Summer heat stress and serum metabolites in growing Holstein heifers, negative-ion LC-MS

Growing Holstein heifers, about seven months old, were sampled on a farm in Shandong, China, once in April under comfortable conditions and once in August after more than three weeks of summer heat stress (temperature–humidity index about 81 against about 51). Diet and housing were unchanged between the periods. Heat stress raises body temperature and breathing rate in cattle and reduces feed intake. Serum metabolites were profiled by untargeted negative-ion liquid chromatography–mass spectrometry.

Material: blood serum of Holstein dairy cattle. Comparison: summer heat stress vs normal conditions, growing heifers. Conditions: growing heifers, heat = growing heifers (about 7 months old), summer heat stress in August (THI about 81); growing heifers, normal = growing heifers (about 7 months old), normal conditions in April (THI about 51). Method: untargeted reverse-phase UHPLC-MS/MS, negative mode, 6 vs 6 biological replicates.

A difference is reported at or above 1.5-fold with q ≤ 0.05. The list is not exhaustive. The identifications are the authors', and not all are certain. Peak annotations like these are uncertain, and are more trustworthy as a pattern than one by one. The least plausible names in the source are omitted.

Of 91 compounds tested, 5 were higher and 6 lower in “growing heifers, heat” than in “growing heifers, normal”.

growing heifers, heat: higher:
compound,factor,same_direction_in,q
Caprylic acid,4.8-fold,6/6,8e-08
Lauric acid,2-fold,6/6,0.0003
LPC 20:5,1.8-fold,6/6,0.04
LPC 22:5,1.8-fold,5/6,0.04
LPC 20:3,1.7-fold,6/6,0.02

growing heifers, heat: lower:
name,factor,same_direction_in,q
Phenylacetylglycine,3.7-fold,6/6,1e-06
Cinnamoylglycine,3.1-fold,6/6,0.01
Malic acid,2.7-fold,5/6,0.008
Indoxyl sulfate,2.4-fold,6/6,0.008
5-Hydroxyindoleacetic acid,1.6-fold,6/6,0.002
Aspartic acid,1.6-fold,6/6,0.04

Phenylacetylglycine and cinnamoylglycine, which are glycine conjugates of aromatic acids made by gut microbes, are lower in August, and so is indoxyl sulfate, a product of bacterial tryptophan breakdown. Caprylic and lauric acids and several polyunsaturated lysophosphatidylcholines are higher. Because the two groups were sampled in different months, season and sampling date cannot be separated from heat stress.